# Periphyton metabolite levels across acute diuron doses in communities grown with or without diuron

River periphyton was grown for five weeks in microcosms either without herbicide or with 4 µg/L diuron, then slides were given a one-hour exposure to diuron over a wide range of concentrations. Diuron is a phenylurea herbicide that blocks electron transfer in photosystem II, shutting down photosynthesis in algae and cyanobacteria. Chronic exposure is expected to select for tolerant species, the basis of the pollution-induced community tolerance concept.

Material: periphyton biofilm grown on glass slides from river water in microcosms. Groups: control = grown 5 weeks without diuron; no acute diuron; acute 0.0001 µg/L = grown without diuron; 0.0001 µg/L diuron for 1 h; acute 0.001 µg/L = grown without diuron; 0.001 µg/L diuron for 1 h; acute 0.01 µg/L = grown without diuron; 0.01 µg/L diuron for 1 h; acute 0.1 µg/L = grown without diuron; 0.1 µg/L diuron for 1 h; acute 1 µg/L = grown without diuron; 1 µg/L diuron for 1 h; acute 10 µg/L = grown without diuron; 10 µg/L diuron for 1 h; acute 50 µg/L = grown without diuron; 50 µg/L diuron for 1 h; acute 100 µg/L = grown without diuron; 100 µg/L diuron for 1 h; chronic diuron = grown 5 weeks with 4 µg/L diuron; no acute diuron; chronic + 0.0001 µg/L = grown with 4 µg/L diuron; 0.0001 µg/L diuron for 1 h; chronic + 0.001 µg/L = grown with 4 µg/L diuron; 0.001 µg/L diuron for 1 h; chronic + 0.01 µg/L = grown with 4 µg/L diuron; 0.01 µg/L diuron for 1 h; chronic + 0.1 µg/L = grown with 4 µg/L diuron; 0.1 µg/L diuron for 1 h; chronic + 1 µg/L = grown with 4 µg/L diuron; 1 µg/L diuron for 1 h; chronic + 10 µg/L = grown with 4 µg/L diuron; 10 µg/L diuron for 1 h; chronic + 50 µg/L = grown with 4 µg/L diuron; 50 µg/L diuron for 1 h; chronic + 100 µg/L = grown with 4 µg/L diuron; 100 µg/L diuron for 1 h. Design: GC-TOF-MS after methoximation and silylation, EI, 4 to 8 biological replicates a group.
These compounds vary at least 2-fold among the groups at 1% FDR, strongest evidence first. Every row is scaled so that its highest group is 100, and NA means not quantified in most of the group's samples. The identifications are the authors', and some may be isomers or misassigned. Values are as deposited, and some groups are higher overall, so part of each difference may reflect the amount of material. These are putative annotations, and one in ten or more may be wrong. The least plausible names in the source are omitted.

molecule,control,acute 0.0001 µg/L,acute 0.001 µg/L,acute 0.01 µg/L,acute 0.1 µg/L,acute 1 µg/L,acute 10 µg/L,acute 50 µg/L,acute 100 µg/L,chronic diuron,chronic + 0.0001 µg/L,chronic + 0.001 µg/L,chronic + 0.01 µg/L,chronic + 0.1 µg/L,chronic + 1 µg/L,chronic + 10 µg/L,chronic + 50 µg/L,chronic + 100 µg/L
Arabinonolactone,49,57,36,54,55,53,41,32,12,28,28,33,44,23,29,85,94,100
Glucose,73,100,71,61,63,60,57,69,30,84,28,38,47,19,44,3,27,2
myo-Inositol,23,17,14,41,16,28,26,17,12,54,19,37,100,34,31,54,48,53
Putrescine,24,22,14,26,40,50,20,50,56,53,35,66,72,66,77,76,100,73
Threonic acid,63,62,45,91,50,74,67,68,30,70,36,49,78,44,62,72,74,100

In communities grown with diuron, glucose falls sharply after one hour at 10 to 100 µg/L, to near zero at 10 and 100 µg/L, while arabinonolactone peaks in the same groups. Putrescine tends to be higher in the chronically exposed series than in the unexposed one.